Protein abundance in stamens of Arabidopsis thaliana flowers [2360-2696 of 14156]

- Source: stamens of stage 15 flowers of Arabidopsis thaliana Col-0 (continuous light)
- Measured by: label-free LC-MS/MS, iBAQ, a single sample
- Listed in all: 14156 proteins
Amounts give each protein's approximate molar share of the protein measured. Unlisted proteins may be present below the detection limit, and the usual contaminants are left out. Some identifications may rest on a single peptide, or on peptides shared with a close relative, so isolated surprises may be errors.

- At3g10780 (Transmembrane emp24 domain-containing protein p24delta6)	66 ppm
- ATS3B (Embryo-specific protein ATS3B)	66 ppm
- LCR31 (Defensin-like protein 153)	66 ppm
- At1g21900 (Transmembrane emp24 domain-containing protein p24delta5)	66 ppm
- UGT86A2 (UDP-glycosyltransferase 86A2)	66 ppm
- At4g33360 (Uncharacterized protein At4g33360)	66 ppm
- PMDH2 (Malate dehydrogenase 2, peroxisomal)	66 ppm
- BSL2 (Serine/threonine-protein phosphatase BSL2)	66 ppm
- CSN3 (COP9 signalosome complex subunit 3)	66 ppm
- At3g51130 (PHAF1 protein At3g51130)	66 ppm
- At3g46750 (Low-temperature-induced protein)	66 ppm
- EPSIN1 (Clathrin interactor EPSIN 1)	66 ppm
- SEC23E (Protein transport protein SEC23 E)	66 ppm
- At5g19440 (NAD-dependent epimerase/dehydratase domain-containing protein)	66 ppm
- CBSCBS2 (SNF1-related protein kinase regulatory subunit gamma-1-like)	65 ppm
- APY2 (Apyrase 2)	65 ppm
- RPL31 (Large ribosomal subunit protein bL31c)	65 ppm
- UGT73B2 (UDP-glucosyl transferase 73B2)	65 ppm
- CAD5 (Cinnamyl alcohol dehydrogenase 5)	65 ppm
- At3g30841 (Metalloenzyme domain-containing protein)	65 ppm
- At3g17770 (At3g17770)	65 ppm
- RPL6 (Large ribosomal subunit protein uL6c)	65 ppm
- LPR1 (Multicopper oxidase LPR1)	65 ppm
- At1g31850 (Probable methyltransferase PMT20)	65 ppm
- PEX22 (Peroxisome biogenesis protein 22)	65 ppm
- At4g28000 (P-loop containing nucleoside triphosphate hydrolases superfamily protein)	65 ppm
- JGB (Protein JINGUBANG)	65 ppm
- HMT-2 (Homocysteine S-methyltransferase 2)	65 ppm
- TMK4 (Receptor-like kinase TMK4)	65 ppm
- LAC17 (Laccase-17)	65 ppm
- SOUL-1	65 ppm
- At2g43780 (At2g43780/F18O19.11)	65 ppm
- STT3B (Dolichyl-diphosphooligosaccharide--protein glycosyltransferase subunit STT3B)	65 ppm
- PUR7 (Phosphoribosylaminoimidazole-succinocarboxamide synthase, chloroplastic)	65 ppm
- G6PD5 (Glucose-6-phosphate 1-dehydrogenase 5, cytoplasmic)	65 ppm
- GRF8 (14-3-3-like protein G-BOX factor 14 kappa)	64 ppm
- RFNR2 (Ferredoxin--NADP reductase, root isozyme 2, chloroplastic)	64 ppm
- At1g08370 (mRNA-decapping enzyme-like protein)	64 ppm
- At4g35360 (Pantothenate kinase)	64 ppm
- U2AF65A (Splicing factor U2af large subunit A)	64 ppm
- TMN11 (Transmembrane 9 superfamily member 11)	64 ppm
- At3g15290 ((thale cress) hypothetical protein)	64 ppm
- ZEP (Zeaxanthin epoxidase, chloroplastic)	64 ppm
- GGCT2;3 (Gamma-glutamylcyclotransferase 2-3)	64 ppm
- ADNT1 (Mitochondrial adenine nucleotide transporter ADNT1)	64 ppm
- FTSH8 (ATP-dependent zinc metalloprotease FTSH 8, chloroplastic)	64 ppm
- SMB	64 ppm
- ACA10 (Calcium-transporting ATPase 10, plasma membrane-type)	64 ppm
- At1g04850 (UBA domain-containing protein)	64 ppm
- At4g28397 (Uncharacterized protein)	64 ppm
- P4H2 (Prolyl 4-hydroxylase 2)	64 ppm
- GAE6 (UDP-glucuronate 4-epimerase 6)	64 ppm
- At4g29490 (Xaa-Pro dipeptidase)	64 ppm
- SSL8 (Protein STRICTOSIDINE SYNTHASE-LIKE 8)	64 ppm
- At2g35810 (Ureidoglycolate hydrolase)	64 ppm
- RPL26B (Large ribosomal subunit protein uL24y)	64 ppm
- At1g71500 (Uncharacterized protein At1g71500)	64 ppm
- PCS1 (Glutathione gamma-glutamylcysteinyltransferase 1)	64 ppm
- CBSDUF6 (DUF21 domain-containing protein At4g33700)	64 ppm
- ABCF3 (ABC transporter F family member 3)	64 ppm
- HSP90-6 (Heat shock protein 90-6, mitochondrial)	64 ppm
- At1g14650 (Probable splicing factor 3A subunit 1)	64 ppm
- STR2 (Thiosulfate/3-mercaptopyruvate sulfurtransferase 2)	64 ppm
- UGT71B1 (UDP-glycosyltransferase 71B1)	64 ppm
- EIF4E1 (Eukaryotic translation initiation factor 4E-1)	64 ppm
- SEC8 (Exocyst complex component SEC8)	64 ppm
- NHL3 (NDR1/HIN1-like protein 3)	64 ppm
- DRP3B (Dynamin-related protein 3B)	63 ppm
- At5g50040 (Pectinesterase inhibitor domain-containing protein)	63 ppm
- URH2 (Probable uridine nucleosidase 2)	63 ppm
- At1g23440 ((thale cress) hypothetical protein)	63 ppm
- RPL17A (Large ribosomal subunit protein uL22z)	63 ppm
- At2g42230 (TBCC domain-containing protein 1)	63 ppm
- PEX7 (Peroxisome biogenesis protein 7)	63 ppm
- At2g26730 (Probable inactive receptor kinase At2g26730)	63 ppm
- At2g25950 (PITH domain protein (DUF1000))	63 ppm
- At5g25770 (Alpha/beta-Hydrolases superfamily protein)	63 ppm
- AAPT2 (Choline/ethanolaminephosphotransferase 2)	63 ppm
- AT5G46020	63 ppm
- NPF8.3 (Protein NRT1/ PTR FAMILY 8.3)	63 ppm
- FAX1 (Protein FATTY ACID EXPORT 1, chloroplastic)	63 ppm
- NUDT19 (Nudix hydrolase 19, chloroplastic)	63 ppm
- VIP3 (WD repeat-containing protein VIP3)	63 ppm
- At4g26210 (Copia-like retroelement pol polyprotein)	63 ppm
- At3g21400 (Dynein beta chain, ciliary protein)	63 ppm
- HTH (Protein HOTHEAD)	63 ppm
- KCS12 (3-ketoacyl-CoA synthase 12)	62 ppm
- SCRL24 (Putative defensin-like protein 230)	62 ppm
- FLA9 (Fasciclin-like arabinogalactan protein 9)	62 ppm
- CKA2 (Casein kinase II subunit alpha-2)	62 ppm
- GAMMA-ADR (AP-1 complex subunit gamma-1)	62 ppm
- RPP1A (Large ribosomal subunit protein P1w)	62 ppm
- PGMP (Phosphoglucomutase, chloroplastic)	62 ppm
- At2g14835 (Expressed protein)	62 ppm
- TGD5 (Protein TRIGALACTOSYLDIACYLGLYCEROL 5, chloroplastic)	62 ppm
- RPL3A (Large ribosomal subunit protein uL3c)	62 ppm
- CYP18-1 (Peptidyl-prolyl cis-trans isomerase CYP18-1)	62 ppm
- PUX4 (Plant UBX domain-containing protein 4)	62 ppm
- NAT6 (Nucleobase-ascorbate transporter 6)	62 ppm
- CLPP4 (ATP-dependent Clp protease proteolytic subunit 4, chloroplastic)	62 ppm
- At1g76020 (Thioredoxin-like fold domain-containing protein)	62 ppm
- PTI12 (PTI1-like tyrosine-protein kinase 2)	62 ppm
- CYP76C1 (Cytochrome P450 76C1)	62 ppm
- TRN1 (Transportin-1)	62 ppm
- At4g17085 (Membrane lipoprotein)	62 ppm
- GPP1 ((DL)-glycerol-3-phosphatase 1, mitochondrial)	62 ppm
- UBC7 (Ubiquitin-conjugating enzyme E2 7)	62 ppm
- GLCNAC1PUT1 (UDP-N-acetylglucosamine diphosphorylase 1)	62 ppm
- At3g05180 (GDSL esterase/lipase At3g05180)	62 ppm
- At2g25530 (AFG1-like ATPase family protein)	62 ppm
- At1g31160 (HINT 2)	62 ppm
- ERF1-1 (Eukaryotic peptide chain release factor subunit 1-1)	62 ppm
- CPN60B2 (Chaperonin 60 subunit beta 2, chloroplastic)	62 ppm
- LHCB2.2 (Chlorophyll a-b binding protein 2.2, chloroplastic)	62 ppm
- At5g48020 (2-oxoglutarate (2OG) and Fe(II)-dependent oxygenase superfamily protein)	62 ppm
- ABCF4 (ABC transporter F family member 4)	62 ppm
- RPS11B (Small ribosomal subunit protein uS17y)	61 ppm
- MFP1 (MAR-binding filament-like protein 1)	61 ppm
- ICDH (Peroxisomal isocitrate dehydrogenase [NADP])	61 ppm
- HMT3 (Homocysteine S-methyltransferase 3)	61 ppm
- At4g24805 ((thale cress) hypothetical protein)	61 ppm
- At3g20170 (ARM repeat superfamily protein)	61 ppm
- SPMS (Spermine synthase)	61 ppm
- IPK2b (Inositol polyphosphate multikinase beta)	61 ppm
- CAR8 (Protein C2-DOMAIN ABA-RELATED 8)	61 ppm
- NBP35 (Cytosolic Fe-S cluster assembly factor NBP35)	61 ppm
- THA2 (Probable low-specificity L-threonine aldolase 2)	61 ppm
- At4g10300 ((S)-ureidoglycine aminohydrolase cupin domain-containing protein)	61 ppm
- BAG4 (BAG family molecular chaperone regulator 4)	61 ppm
- ATTI2 (Defensin-like protein 193)	61 ppm
- RPL35D (Large ribosomal subunit protein uL29w)	61 ppm
- PAP13 (Probable plastid-lipid-associated protein 13, chloroplastic)	61 ppm
- STP13 (Sugar transport protein 13)	61 ppm
- MRF3 (MA3 DOMAIN-CONTAINING TRANSLATION REGULATORY FACTOR 3)	61 ppm
- RPL4 (Large ribosomal subunit protein uL4c)	61 ppm
- At4g24330 (At4g24330)	61 ppm
- PDIL2-2 (Protein disulfide-isomerase like 2-2)	61 ppm
- At2g35765 (Uncharacterized protein)	61 ppm
- ALS (Acetolactate synthase, chloroplastic)	61 ppm
- At1g51160 (Trafficking protein particle complex subunit)	61 ppm
- At5g19370 (Rhodanese-like/PpiC domain-containing protein 12, chloroplastic)	61 ppm
- CLPR4 (ATP-dependent Clp protease proteolytic subunit-related protein 4, chloroplastic)	60 ppm
- ATR1 (NADPH--cytochrome P450 reductase 1)	60 ppm
- A39 (Aspartic proteinase 39)	60 ppm
- AT5G62080	60 ppm
- AP2M (AP-2 complex subunit mu)	60 ppm
- CLPT1 (ATP-dependent Clp protease ATP-binding subunit CLPT1, chloroplastic)	60 ppm
- At1g31730 (AP-4 complex subunit epsilon)	60 ppm
- PSB27-1 (Photosystem II repair protein PSB27-H1, chloroplastic)	60 ppm
- SUN1 (SUN domain-containing protein 1)	60 ppm
- ATS3A (Embryo-specific protein ATS3A)	60 ppm
- BSL1 (Serine/threonine-protein phosphatase BSL1)	60 ppm
- SCRL18 (Putative defensin-like protein 240)	60 ppm
- AT5G05520	60 ppm
- LOX1 (Linoleate 9S-lipoxygenase 1)	60 ppm
- ACP3 (Acyl carrier protein 3, chloroplastic)	60 ppm
- GPP2 ((DL)-glycerol-3-phosphatase 2)	60 ppm
- CAS1 (Cycloartenol synthase)	60 ppm
- TOL1 (TOM1-like protein 1)	60 ppm
- TET8 (Tetraspanin-8)	60 ppm
- At5g03345 (Membrane magnesium transporter)	60 ppm
- LON1 (Lon protease homolog 1, mitochondrial)	60 ppm
- At5g57460 (AT5G57460 protein)	60 ppm
- DRT100 (DNA damage-repair/toleration protein DRT100)	60 ppm
- AT2G47960	60 ppm
- PPOX2 (Protoporphyrinogen oxidase 2, chloroplastic/mitochondrial)	60 ppm
- DF1 (Trihelix transcription factor DF1)	60 ppm
- CPN10-2 (10 kDa chaperonin 2, chloroplastic)	60 ppm
- At1g07080 (At1g07080/F10K1_15)	60 ppm
- At3g51050 (FG-GAP repeat-containing protein)	60 ppm
- RGGC (RGG repeats nuclear RNA binding protein C)	60 ppm
- DMP4 (Protein DMP4)	60 ppm
- B3GALT12 (Probable beta-1,3-galactosyltransferase 12)	60 ppm
- AIH (Agmatine deiminase)	59 ppm
- CYP28 (Peptidyl-prolyl cis-trans isomerase CYP28, chloroplastic)	59 ppm
- AT3G11070	59 ppm
- PRP19A (Pre-mRNA-processing factor 19 homolog 1)	59 ppm
- At5g20660 (Zn-dependent exopeptidases superfamily protein)	59 ppm
- At4g10140 ((thale cress) hypothetical protein)	59 ppm
- At1g69510 (cAMP-regulated phosphoprotein 19-related protein)	59 ppm
- AT4G30996	59 ppm
- PDR2 (Probable manganese-transporting ATPase PDR2)	59 ppm
- LHCB4.3 (Chlorophyll a-b binding protein CP29.3, chloroplastic)	59 ppm
- At4g39110 (Probable receptor-like protein kinase At4g39110)	59 ppm
- GAUT9 (Probable galacturonosyltransferase 9)	59 ppm
- QUA3 (Probable pectin methyltransferase QUA3)	59 ppm
- RPL18AD (Large ribosomal subunit protein eL20w)	59 ppm
- At2g18340 (Late embryogenesis abundant domain-containing protein / LEA domain-containing protein)	59 ppm
- RTNLB6 (Reticulon-like protein B6)	59 ppm
- ALIS3 (ALA-interacting subunit 3)	59 ppm
- HSP70-16 (Heat shock 70 kDa protein 16)	59 ppm
- At1g27090 ((thale cress) hypothetical protein)	59 ppm
- PDPK2 (3-phosphoinositide-dependent protein kinase 2)	59 ppm
- At5g20060 (Alpha/beta-Hydrolases superfamily protein)	59 ppm
- PPOX1 (Protoporphyrinogen oxidase 1, chloroplastic)	59 ppm
- SDC (Serine decarboxylase)	59 ppm
- At2g45990 (Ribosomal RNA small subunit methyltransferase G)	59 ppm
- GWD3 (Phosphoglucan, water dikinase, chloroplastic)	59 ppm
- FMT (Clustered mitochondria protein)	59 ppm
- ABCB25 (ABC transporter B family member 25, mitochondrial)	59 ppm
- SFR2 (Galactolipid galactosyltransferase SFR2, chloroplastic)	58 ppm
- FTSH3 (ATP-dependent zinc metalloprotease FTSH 3, mitochondrial)	58 ppm
- At4g01897 (At4g01897)	58 ppm
- CAND1 (Cullin-associated NEDD8-dissociated protein 1)	58 ppm
- RPS26C (Small ribosomal subunit protein eS26x)	58 ppm
- At5g42570 (Endoplasmic reticulum transmembrane protein)	58 ppm
- PAE3 (Pectin acetylesterase 3)	58 ppm
- BOB1 (Protein BOBBER 1)	58 ppm
- APY1 (Apyrase 1)	58 ppm
- At4g28300 (Formin-like protein (DUF1421))	58 ppm
- PXN (Peroxisomal nicotinamide adenine dinucleotide carrier)	58 ppm
- DGK3 (Diacylglycerol kinase 3)	58 ppm
- At5g02940 (Putative ion channel POLLUX-like 1)	58 ppm
- RER2 (Protein RETICULATA-RELATED 2, chloroplastic)	58 ppm
- At2g36290 (Alpha/beta-Hydrolases superfamily protein)	58 ppm
- At1g79640 (Protein kinase superfamily protein)	58 ppm
- BGAL9 (Beta-galactosidase 9)	58 ppm
- At3g20670 (Probable histone H2A.2)	57 ppm
- RPL10AC (Large ribosomal subunit protein uL1x)	57 ppm
- HON4	57 ppm
- MORF8 (Multiple organellar RNA editing factor 8, chloroplastic/mitochondrial)	57 ppm
- JOX2 (Jasmonate-induced oxygenase 2)	57 ppm
- NAPRT1 (Nicotinate phosphoribosyltransferase 1)	57 ppm
- At3g08740 (Elongation factor P (EF-P) family protein)	57 ppm
- SDH7A (Succinate dehydrogenase subunit 7A, mitochondrial)	57 ppm
- CXE12 (Probable carboxylesterase 12)	57 ppm
- MSBP2 (Membrane steroid-binding protein 2)	57 ppm
- AT5G46940	57 ppm
- ARGAH2 (Arginase 2, chloroplastic/mitochondrial)	57 ppm
- RABA4A (Ras-related protein RABA4a)	57 ppm
- At1g22200 (Endoplasmic reticulum vesicle transporter protein)	57 ppm
- ELF5A-1 (Eukaryotic translation initiation factor 5A-1)	57 ppm
- At3g56060 (Glucose-methanol-choline oxidoreductase N-terminal domain-containing protein)	57 ppm
- TOL9 (TOM1-like protein 9)	57 ppm
- PKP3 (Plastidial pyruvate kinase 3, chloroplastic)	57 ppm
- At5g46070 (Uncharacterized protein At5g46070)	57 ppm
- TIF4A-3 (Eukaryotic initiation factor 4A-3)	57 ppm
- PAPP5 (Serine/threonine-protein phosphatase 5)	57 ppm
- AKHSDH1 (Bifunctional aspartokinase/homoserine dehydrogenase 1, chloroplastic)	57 ppm
- PRS5 (Ribose-phosphate pyrophosphokinase 5, chloroplastic)	57 ppm
- OS9 (Protein OS-9 homolog)	56 ppm
- NOP56	56 ppm
- PSRP2 (Small ribosomal subunit protein cS22)	56 ppm
- RPL5 (Large ribosomal subunit protein uL5c)	56 ppm
- AT5G11720	56 ppm
- FKBP17-2 (Peptidyl-prolyl cis-trans isomerase FKBP17-2, chloroplastic)	56 ppm
- BETAA-AD (Beta-adaptin-like protein A)	56 ppm
- At1g04970 (Putative BPI/LBP family protein At1g04970)	56 ppm
- PTEN2A (Phosphatidylinositol 3,4,5-trisphosphate 3-phosphatase and protein-tyrosine-phosphatase PTEN2A)	56 ppm
- CLPD (Chaperone protein ClpD, chloroplastic)	56 ppm
- GRXS16 (Bifunctional monothiol glutaredoxin-S16, chloroplastic)	56 ppm
- TOM5 (Mitochondrial import receptor subunit TOM5 homolog)	56 ppm
- At2g35820 (Uncharacterized protein At2g35820)	56 ppm
- GPAT4 (Glycerol-3-phosphate 2-O-acyltransferase 4)	56 ppm
- TOPP2 (Serine/threonine-protein phosphatase PP1 isozyme 2)	56 ppm
- CLPR3 (ATP-dependent Clp protease proteolytic subunit-related protein 3, chloroplastic)	56 ppm
- At1g56420 ((thale cress) hypothetical protein)	56 ppm
- At4g02370 (AT4g02370 protein)	56 ppm
- BOLA4 (Protein BOLA4, chloroplastic/mitochondrial)	56 ppm
- At3g04780 (PITH domain-containing protein At3g04780)	56 ppm
- MTX1 (Mitochondrial outer membrane import complex protein METAXIN)	56 ppm
- UGD1 (UDP-glucose 6-dehydrogenase 1)	56 ppm
- At5g58030 (Trafficking protein particle complex subunit)	56 ppm
- SCPL42 (Serine carboxypeptidase-like 42)	56 ppm
- MAP65-1 (65-kDa microtubule-associated protein 1)	56 ppm
- RNU1 (U1 small nuclear ribonucleoprotein 70 kDa)	56 ppm
- SR34A (Serine/arginine-rich splicing factor SR34A)	55 ppm
- IMPA4 (Importin subunit alpha-4)	55 ppm
- EIF4B2 (Eukaryotic translation initiation factor 4B2)	55 ppm
- UKL2 (Uridine/cytidine kinase UKL1, chloroplastic)	55 ppm
- GAPC2 (Glyceraldehyde-3-phosphate dehydrogenase GAPC2, cytosolic)	55 ppm
- PETs (Polyprotein of EF-Ts, chloroplastic)	55 ppm
- DRP3A (Dynamin-related protein 3A)	55 ppm
- At3g02730 (Thioredoxin F1, chloroplastic)	55 ppm
- At1g64760 (Glucan endo-1,3-beta-glucosidase 8)	55 ppm
- At1g68300 ((thale cress) hypothetical protein)	55 ppm
- AOX1B (Ubiquinol oxidase 1b, mitochondrial)	55 ppm
- MYB21 (Transcription factor MYB21)	55 ppm
- At4g37550 (Acetamidase/Formamidase family protein)	55 ppm
- At3g08943 (ARM repeat superfamily protein)	55 ppm
- FTSH4 (ATP-dependent zinc metalloprotease FTSH 4, mitochondrial)	55 ppm
- RPL21 (Large ribosomal subunit protein bL21c)	55 ppm
- RGGB (RGG repeats nuclear RNA binding protein B)	55 ppm
- At4g35785 (RNA-binding (RRM/RBD/RNP motifs) family protein)	55 ppm
- PIRL1 (Plant intracellular Ras-group-related LRR protein 1)	55 ppm
- ADF12 (Actin-depolymerizing factor 12)	55 ppm
- ATG8A (Autophagy-related protein 8a)	55 ppm
- SBE2.2 (1,4-alpha-glucan-branching enzyme 2-2, chloroplastic/amyloplastic)	55 ppm
- At5g03905 (Iron-sulfur assembly protein IscA-like 2, mitochondrial)	55 ppm
- SSL13 (Protein STRICTOSIDINE SYNTHASE-LIKE 13)	55 ppm
- At5g64690 (Uncharacterized protein)	55 ppm
- RPL15 (Large ribosomal subunit protein uL15c)	55 ppm
- AT4G39960	54 ppm
- CLPT2 (ATP-dependent Clp protease ATP-binding subunit CLPT2, chloroplastic)	54 ppm
- At5g01010 (Uncharacterized protein At5g01010)	54 ppm
- EBM (Mannosylglycoprotein endo-beta-mannosidase)	54 ppm
- PGRL1B (PGR5-like protein 1B, chloroplastic)	54 ppm
- FTSZ1 (Cell division protein FtsZ homolog 1, chloroplastic)	54 ppm
- RPL9 (Large ribosomal subunit protein bL9c)	54 ppm
- VHA-c''1 (V-type proton ATPase subunit c''1)	54 ppm
- At5g18550 (Zinc finger CCCH domain-containing protein 58)	54 ppm
- At1g52510 ((thale cress) hypothetical protein)	54 ppm
- At4g40100 (Putative GEM-like protein 3)	54 ppm
- CCS (Copper chaperone for superoxide dismutase, chloroplastic/cytosolic)	54 ppm
- At1g19450 (Sugar transporter ERD6-like 4)	54 ppm
- At3g54440 (beta-galactosidase)	54 ppm
- PDK ([Pyruvate dehydrogenase (acetyl-transferring)] kinase, mitochondrial)	54 ppm
- CCT6A (T-complex protein 1 subunit zeta 1)	54 ppm
- RABE1A (Ras-related protein RABE1a)	54 ppm
- SUC2 (Sucrose transport protein SUC2)	54 ppm
- RPS3C (Small ribosomal subunit protein uS3x)	54 ppm
- At5g02570 (Histone H2B.9)	54 ppm
- KLCR1 (Protein KINESIN LIGHT CHAIN-RELATED 1)	54 ppm
- JMJ30 (Lysine-specific demethylase JMJ30)	54 ppm
- GAMMACAL2 (Gamma carbonic anhydrase-like 2, mitochondrial)	54 ppm
- CSN7 (COP9 signalosome complex subunit 7)	54 ppm
- 4CL1 (4-coumarate--CoA ligase 1)	54 ppm
- PSBT (Photosystem II 5 kDa protein, chloroplastic)	54 ppm
- At3g24530 (AAA-type ATPase family protein / ankyrin repeat family protein)	54 ppm
- At1g64330 (At1g64330)	54 ppm
- ESFL6 (EMBRYO SURROUNDING FACTOR 1-like protein 6)	54 ppm
- SUFE1 (SufE-like protein 1, chloroplastic/mitochondrial)	54 ppm
- At1g13130 (At1g13130)	53 ppm
- EIF2A (Eukaryotic translation initiation factor 2 subunit alpha)	53 ppm
- VIP2 (Inositol hexakisphosphate and diphosphoinositol-pentakisphosphate kinase VIP2)	53 ppm
- NPF2.10 (Protein NRT1/ PTR FAMILY 2.10)	53 ppm
- ENODL9 (Early nodulin-like protein 9)	53 ppm
- At5g24490 (30S ribosomal protein)	53 ppm
- PRP39-1 (Pre-mRNA-processing factor 39-1)	53 ppm
- GER2 (Putative GDP-L-fucose synthase 2)	53 ppm
- UGLYAH ((S)-ureidoglycine aminohydrolase)	53 ppm
- NDB3 (External alternative NAD(P)H-ubiquinone oxidoreductase B3, mitochondrial)	53 ppm
- ATR2 (NADPH--cytochrome P450 reductase 2)	53 ppm
- SQD1 (UDP-sulfoquinovose synthase, chloroplastic)	53 ppm
- At3g05280 (Protein YIP)	53 ppm
- At5g40450 (Uncharacterized protein At5g40450)	53 ppm
- CHIB1 (Acidic endochitinase)	53 ppm